## Metabolites of Gastrodia elata tuber homogenate fermented with Heyndrickxia coagulans (positive-mode LC-MS)

Gastrodia elata tubers, a traditional Chinese medicine rich in gastrodin and parishins, were homogenized in water, heated to 70 °C and then inoculated 1:20 with Heyndrickxia coagulans. This spore-forming, lactic-acid-producing bacterium, formerly called Bacillus coagulans, had been grown in MRS broth. After 6 days of sealed fermentation at 37 °C, with the pH falling to about 4, the product was heated at 60 °C and extracted with methanol/acetonitrile.

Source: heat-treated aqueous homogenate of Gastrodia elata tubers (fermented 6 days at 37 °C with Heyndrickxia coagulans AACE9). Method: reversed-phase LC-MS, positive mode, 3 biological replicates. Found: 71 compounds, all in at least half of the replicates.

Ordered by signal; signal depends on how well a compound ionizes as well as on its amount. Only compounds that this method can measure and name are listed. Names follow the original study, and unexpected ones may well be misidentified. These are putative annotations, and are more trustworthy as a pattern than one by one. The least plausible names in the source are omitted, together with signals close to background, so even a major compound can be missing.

| rank | metabolite |
| --- | --- |
| 1 | Glycerophosphocholine |
| 2 | Isoleucine |
| 3 | Glutamic acid |
| 4 | Choline |
| 5 | Leucine |
| 6 | Betaine |
| 7 | Carnitine |
| 8 | PE 16:0_18:2 |
| 9 | Arginine |
| 10 | Proline |
| 11 | Adenosine |
| 12 | Asparagine |
| 13 | LPC 18:2 |
| 14 | Nicotinic acid |
| 15 | N-Acetylalanine |
| 16 | Valine |
| 17 | Adenine |
| 18 | Lysine |
| 19 | Pantothenic acid |
| 20 | Phytosphingosine |
| 21 | LPC 18:0 |
| 22 | DG 18:2_18:2 |
| 23 | Methionine |
| 24 | LPC 18:1 |
| 25 | Citrulline |
| 26 | Phenylalanine |
| 27 | LPE 18:1 |
| 28 | Guanine |
| 29 | Glycerophosphoglycerol |
| 30 | Parishin C |
| 31 | Hypoxanthine |
| 32 | Spermidine |
| 33 | Asp-Ile |
| 34 | 4-Hydroxybenzaldehyde |
| 35 | Tryptophan |
| 36 | LPC 16:0 |
| 37 | AMP |
| 38 | DG 18:3_18:3 |
| 39 | Nicotinamide |
| 40 | Arg-Phe |
| 41 | LPE 16:0 |
| 42 | Uracil |
| 43 | LPI 16:0 |
| 44 | Histidine |
| 45 | UDP |
| 46 | Gly-Pro |
| 47 | Asp-Leu |
| 48 | Pyridoxine |
| 49 | Leu-Pro |
| 50 | Asp-Phe |
| 51 | Cyclo(Leu-Pro) |
| 52 | Indolelactic acid |
| 53 | Raffinose |
| 54 | Gln-Val |
| 55 | Ala-Ile |
| 56 | Ornithine |
| 57 | Deoxyadenosine |
| 58 | Glycerol 2-phosphate |
| 59 | Riboflavin |
| 60 | Ile-Lys |
| 61 | Cyclo(Pro-Tyr) |
| 62 | Leu-Leu |
| 63 | Ile-Phe |
| 64 | Ile-Ser |
| 65 | LPC 18:3 |
| 66 | Biotin |
| 67 | Ile-Val |
| 68 | LPE 18:3 |
| 69 | 4-Hydroxycinnamic acid |
| 70 | Gln-Phe |
| 71 | Cyclo(Phe-Pro) |

Glycerophosphocholine, isoleucine, glutamic acid and choline lead, with leucine, betaine and a diacyl phosphatidylethanolamine (PE 16:0_18:2) also prominent. Indolelactic acid, a typical product of lactic-acid-producing bacteria, and cyclic dipeptides are detected. Part of the content may come from the bacterial cells and from MRS broth carried over with the inoculum.